== Ile-Asp ==

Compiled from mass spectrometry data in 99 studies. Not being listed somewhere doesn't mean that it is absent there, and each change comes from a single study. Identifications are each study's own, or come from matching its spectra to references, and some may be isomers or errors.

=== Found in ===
- feces (Mus musculus); 8 studies
- feces (Homo sapiens); 6 studies
- cecal contents (Mus musculus); 5 studies
- colon contents (Mus musculus); 4 studies
- liver (Mus musculus); 3 studies
- rumen fluid (Bos taurus); 2 studies
- saliva (Homo sapiens); 2 studies
- intestinal contents (Acrossocheilus fasciatus); 1 study
- salivary gland (Aedes aegypti); 1 study
- cultured cells (Alexandrium pacificum); 1 study
- hindgut (Apis mellifera); 1 study
- leaf (Arabidopsis thaliana); 1 study
- leaf (Arabidopsis thaliana with Pseudomonas syringae); 1 study
- fruiting body (Auricularia heimuer); 1 study
- coelomic fluid (Azumapecten farreri); 1 study
- cultured cells (Bacteria); 1 study
- jejunum (Bos grunniens); 1 study
- jejunum (Bos grunniens with Escherichia coli); 1 study
- jejunum (Bos grunniens with Escherichia coli with Pediococcus pentosaceus); 1 study
- leaf (Bougainvillea spectabilis); 1 study
- leaf (Camellia sinensis); 1 study
- liver (Capra hircus); 1 study
- rumen fluid (Capra hircus); 1 study
- seed (Chenopodium album); 1 study
- seed (Chenopodium formosanum); 1 study
- seed (Chenopodium quinoa); 1 study
- cultured cells (Chromochloris zofingiensis); 1 study
- pistil (Clematis); 1 study
- hindgut (Cyprinus carpio); 1 study
- hindgut (Cyprinus carpio with Aeromonas hydrophila); 1 study
- cecal contents (Gallus gallus); 1 study
- cecum (Gallus gallus); 1 study
- liver (Gallus gallus); 1 study
- leaf (Ginkgo biloba); 1 study
- cultured cells (Hannaella zeae); 1 study
- cultured cells (Helicobacter pylori); 1 study
- myometrium (Homo sapiens); 1 study
- colorectal tumor (Homo sapiens); 1 study
- diabetic foot ulcer (Homo sapiens with Staphylococcus aureus); 1 study
- Hep3B cells (Homo sapiens); 1 study
- podocytes (Homo sapiens); 1 study
- gastric cancer cell lines (Homo sapiens); 1 study
- A2780/DDP cells (Homo sapiens); 1 study
- cultured cells (Komagataella phaffii); 1 study
- feces (Manis javanica with Manis pentadactyla); 1 study
- blood serum (Mus musculus); 1 study
- tumor-associated macrophages (Mus musculus); 1 study
- MPC-5 cells (Mus musculus); 1 study
- heart left ventricle (Mus musculus); 1 study
- colon (Mus musculus); 1 study
- intestinal contents (Mus musculus); 1 study
- intestinal contents (Mus musculus with Escherichia coli); 1 study
- hippocampus (Mus musculus); 1 study
- longissimus dorsi muscle (Oryctolagus cuniculus); 1 study
- feces (Ovis aries); 1 study
- rhizome (Paris fargesii); 1 study
- rhizome (Paris forrestii); 1 study
- rhizome (Paris polyphylla var. yunnanensis); 1 study
- cultured cells (Pasteurella multocida); 1 study
- mycelium (Penicillium italicum); 1 study
- cultured cells (Proteus mirabilis); 1 study
- cultured cells (Pseudomonas umsongensis); 1 study
- blood serum (Rattus norvegicus); 1 study
- feces (Rattus norvegicus); 1 study
- cultured cells (Salmonella enterica); 1 study
- intestine (Seriola dumerili); 1 study
- liver (Silurus meridionalis); 1 study
- intestinal contents (Siniperca chuatsi); 1 study
- fruit (Solanum lycopersicum); 1 study
- cultured cells (Staphylococcus aureus); 1 study
- cultured cells (Streptomyces ambofaciens); 1 study
- cultured cells (Streptomyces virginiae); 1 study
- endometrium (Sus scrofa); 1 study
- jejunum (Sus scrofa); 1 study
- longissimus dorsi muscle (Sus scrofa); 1 study
- leaf (Triticum aestivum); 1 study
- mycelium (Verticillium dahliae); 1 study
- pasture forage (microbial community); 1 study
- fermented vegetable (microbial community with Brassica napus with Allium chrysanthum); 1 study

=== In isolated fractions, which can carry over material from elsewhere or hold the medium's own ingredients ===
- cultured cells, culture medium (Akkermansia muciniphila); 1 study
- cell suspension culture, soluble fraction (Arabidopsis thaliana); 1 study
- cultured cells, culture medium (Enterococcus faecium); 1 study
- cultured cells, culture medium (Lacticaseibacillus rhamnosus); 1 study
- cultured cells, culture medium (Saccharomyces cerevisiae); 1 study
- cultured cells, culture medium (Saccharomyces cerevisiae with Weissella confusa); 1 study
- cultured cells, extracellular vesicles (Shewanella oneidensis); 1 study
- cultured cells, culture medium (Weissella confusa); 1 study

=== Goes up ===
- uric acid (6400 µmol/L, 48 h) vs MRS medium alone — conditioned MRS medium of Lacticaseibacillus rhamnosus M2b cultures — 2.5× (n=6)
- fermentation day 5 vs day 0 — Huang Suan fermented vegetable made from young rapeseed pods and Allium chrysanthum — 4× (n=3)
- fermentation day 10 vs day 0 — Huang Suan fermented vegetable made from young rapeseed pods and Allium chrysanthum — 3.9× (n=3)
- fermentation day 15 vs day 0 — Huang Suan fermented vegetable made from young rapeseed pods and Allium chrysanthum — 3.9× (n=3)
- fermentation day 20 vs day 0 — Huang Suan fermented vegetable made from young rapeseed pods and Allium chrysanthum — 3.9× (n=3)
- mild to moderate hepatic steatosis vs healthy liver — liver of 90-week-old Rhode Island Red hens — 2.1× (n=7)

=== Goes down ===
- cisplatin (10 µM, 24 h) vs control — cisplatin-resistant human A2780/DDP ovarian cancer cells — 3.6× (n=3)